PC 18:2_22:6

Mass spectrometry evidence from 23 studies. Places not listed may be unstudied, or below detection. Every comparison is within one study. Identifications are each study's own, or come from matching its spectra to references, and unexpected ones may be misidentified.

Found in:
• heart (Mus musculus) | 6 studies
• liver (Mus musculus) | 4 studies
• blood plasma (Homo sapiens) | 2 studies
• skin (Anas platyrhynchos) | 1 study
• cultured cells (Emiliania huxleyi) | 1 study
• cultured cells (Emiliania huxleyi with Emiliania huxleyi virus) | 1 study
• 786-O xenograft tumor (Homo sapiens with Mus musculus) | 1 study
• gastrocnemius muscle (Mus musculus) | 1 study
• skin wound (Mus musculus) | 1 study
• colon (Mus musculus) | 1 study
• subcutaneous adipose tissue (Mus musculus) | 1 study
• kidney (Mus musculus) | 1 study
• skin (Mus musculus) | 1 study
• retina (Mus musculus) | 1 study

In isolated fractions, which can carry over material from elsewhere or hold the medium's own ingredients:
• retina, photoreceptor outer segments (Danio rerio) | 1 study

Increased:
• abdominal subcutaneous adipose tissue of C57BL/6J mice; beinaglutide vs vehicle (7 weeks), both on a high-fat diet: 2.7× (n=6)

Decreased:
• heart tissue of mice; two-hit HFpEF (high-fat diet + L-NAME) vs control: 2.5× (n=3)
• kidneys of male C57BL/6J mice; ischemia-reperfusion injury (45 days) vs uninjured, aged mice: 1.9× (n=3)